Hydrophilic metabolites in type VI glandular trichomes of cultivated tomato Solanum lycopersicum LA4024

Type VI glandular trichomes were brushed off frozen leaves of cultivated tomato Solanum lycopersicum LA4024, sieved under liquid nitrogen, freeze-dried and extracted. The aqueous extract was analysed by ion-pair reversed-phase liquid chromatography with negative-mode mass spectrometry. These glands are specialised secretory cells that produce terpenoids and other defence compounds.

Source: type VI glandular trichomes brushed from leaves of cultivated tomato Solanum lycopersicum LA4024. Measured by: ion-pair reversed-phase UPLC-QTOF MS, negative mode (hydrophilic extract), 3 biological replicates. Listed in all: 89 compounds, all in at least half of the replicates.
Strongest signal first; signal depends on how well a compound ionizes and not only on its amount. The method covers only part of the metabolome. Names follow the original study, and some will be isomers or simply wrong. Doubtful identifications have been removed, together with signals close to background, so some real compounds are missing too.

1. Citric acid
2. Malic acid
3. Fructose 6-phosphate
4. UDP-glucose
5. Glucose 6-phosphate
6. Quinic acid
7. Uric acid
8. ATP
9. Glutathione disulfide
10. UTP
11. Glutamic acid
12. Aspartic acid
13. Glutathione
14. UDP-N-acetylglucosamine
15. ADP
16. GTP
17. 2-Phosphoglyceric acid
18. Fructose 1,6-bisphosphate
19. Glycerol 3-phosphate
20. UDP
21. CTP
22. 2-C-Methylerythritol 4-phosphate
23. Cytidine
24. cis-Aconitic acid
25. UMP
26. 2-Oxoglutaric acid
27. Lactic acid
28. Pantothenic acid
29. Shikimic acid
30. Acetyl-CoA
31. Leucine
32. AMP
33. Inosine
34. NADP+
35. Xylulose 5-phosphate
36. S-Adenosylhomocysteine
37. Sedoheptulose 7-phosphate
38. GDP
39. 1-Deoxyxylulose 5-phosphate
40. NAD+
41. FAD
42. Guanosine
43. Allantoin
44. 6-Phosphogluconic acid
45. Ribose 5-phosphate
46. Sedoheptulose 1,7-bisphosphate
47. GMP
48. PRPP
49. Erythrose 4-phosphate
50. NADPH
51. Succinic acid
52. cGMP
53. Glyceraldehyde 3-phosphate
54. CDP
55. 4-(Cytidine 5'-diphospho)-2-C-methylerythritol
56. Uridine
57. ADP-ribose
58. Dimethylallyl pyrophosphate
59. HMG-CoA
60. Threonine
61. Dihydroxyacetone phosphate
62. CMP
63. Tryptophan
64. ADP-glucose
65. Uracil
66. FMN
67. Oxaloacetic acid
68. Valine
69. Inositol pentakisphosphate
70. Proline
71. 3-Hydroxybutyryl-CoA
72. Methionine
73. Glyceric acid
74. Xanthosine 5'-monophosphate
75. NADH
76. 4-CDP-2-C-methyl-D-erythritol 2-phosphate
77. Dihydroorotic acid
78. 3-Dehydroshikimic acid
79. Coenzyme A
80. 2-C-Methyl-D-erythritol 2,4-cyclodiphosphate
81. GABA
82. 1-Hydroxy-2-methyl-2-butenyl 4-diphosphate
83. Guanine
84. Butyryl-CoA
85. Methylmalonyl-CoA
86. Succinyl-CoA
87. CDP-choline
88. IMP
89. Phytic acid

Hexose phosphates, UDP-glucose and the nucleotides ATP and UTP rank high alongside citric and malic acid. Glutathione disulfide exceeds reduced glutathione, and the MEP pathway intermediate 2-C-methylerythritol 4-phosphate is readily detected.